Polar small molecules in untreated mouse small intestinal epithelial (MSIE) cells, reverse-phase positive-mode LC-MS

Immortalized mouse small intestinal epithelial (MSIE) cells were grown in RPMI 1640 with insulin-transferrin-selenium and 5% fetal bovine serum. The cell pellets were extracted with methanol and profiled by untargeted LC-MS/MS. This reverse-phase positive-ion method is tuned to hydrophilic compounds such as amino acids, choline metabolites, polyamines and nucleotides.

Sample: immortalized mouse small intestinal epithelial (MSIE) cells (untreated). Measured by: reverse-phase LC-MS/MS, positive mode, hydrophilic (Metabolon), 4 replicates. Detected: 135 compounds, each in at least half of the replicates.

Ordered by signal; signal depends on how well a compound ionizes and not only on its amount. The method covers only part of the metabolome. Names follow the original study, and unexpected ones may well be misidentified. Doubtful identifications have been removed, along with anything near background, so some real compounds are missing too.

Phosphate; Choline; Phosphocholine; Proline; Leucine; Creatine; Glutamic acid; Spermidine; Isoleucine; Phenylalanine; Citrulline; Glycerophosphocholine; Lysine; Aspartic acid; Alanine; AMP; Asparagine; Methionine; Valine; Nicotinamide; Serine; Threonine; trans-4-Hydroxyproline; Spermine.
Cytidine; Tyrosine; Tryptophan; GMP; Glycine; ADMA or SDMA; Uric acid; Glutathione; 1-Methylnicotinamide; Glutamine; Ornithine; Thioproline; IMP; Cysteine; Glutathione disulfide; N-Acetylneuraminic acid; Glycerophosphoinositol (tentative); Betaine; Methionine sulfoxide; CMP; N-Acetylglucosamine or N-Acetylgalactosamine; Carnitine; CDP-choline; Galactosylhydroxylysine.
Thiamine; Creatinine; epsilon-(gamma-Glutamyl)lysine; Adenine; Glycerol 3-phosphate; Cysteine-glutathione disulfide; Guanine; 2'-CMP or 3'-CMP; Pro-Gly; Homocysteine; beta-Alanine; N-Acetylserine; N-Monomethylarginine; Pyridoxal; S-(2-Carboxyethyl)cysteine; Dihydroxyacetone phosphate; Adenosine; Putrescine; N6,N6,N6-Trimethyllysine; N2,N6-Diacetyllysine; CAR 2:0; N-Acetylmethionine sulfoxide; Pro-Ala; Phe-Gly.
N6,N6-Dimethyllysine; dCMP; Glu-Glu; Hypotaurine; Glycerophosphoserine (tentative); 2'-O-Methylcytidine; Arginine; Methyl phosphate; 4-Guanidinobutanoic acid; Pro-Pro; 1-Methyladenosine; Deoxycytidine; Kynurenine; Pyridoxamine; Oxindolylalanine: found in 3 of 4; 5'-Methylthioadenosine; 1-Pyrroline-5-carboxylic acid: found in 3 of 4; N-Acetylasparagine; gamma-Glu-Glu; Pipecolic acid; Asp-Asp; Ophthalmic acid; Cys-Gly; 5-Methylcytidine.
Deoxycarnitine; Guanidoacetic acid; Leu-Gly; Pyridoxamine 5'-phosphate: found in 3 of 4; 2-Hydroxyglutaric acid; N1-Acetylspermidine or N8-Acetylspermidine; 7-Methylguanine; CAR 3:0; Gly-Val; N6-Methyllysine; Fructoselysine; N2,N2-Dimethylguanosine; Cytosine; S-Adenosylmethionine: found in 3 of 4; Indole-3-carboxaldehyde; N-Glycolylneuraminic acid; gamma-Glu-Leu; S-Lactoylglutathione; 5-Hydroxylysine; N-Acetylglucosaminylasparagine; gamma-Glutamyl-2-aminobutyric acid; Gly-Pro: found in 2 of 4; 3-Amino-2-piperidone; C-Glycosyltryptophan.
Cysteinesulfinic acid: found in 3 of 4; CAR 4:0: found in 3 of 4; N-Acetylglutamic acid; Imidazolelactic acid; Acetylglycine: found in 3 of 4; gamma-Glu-Ser: found in 3 of 4; gamma-Glu-Ile (tentative): found in 3 of 4; Nicotinamide riboside; 3-Hydroxyisovalerylcarnitine: found in 2 of 4; S-Methylcysteine: found in 2 of 4; gamma-Glu-Val: found in 2 of 4; gamma-Glu-Thr: found in 3 of 4; CAR 5:0: found in 2 of 4; Biopterin: found in 2 of 4; N-Acetylcysteine: found in 2 of 4.

Free amino acids, choline and phosphocholine, creatine and the polyamine spermidine are among the strongest signals. These reflect protein building blocks, membrane phospholipid synthesis and cellular energy buffering.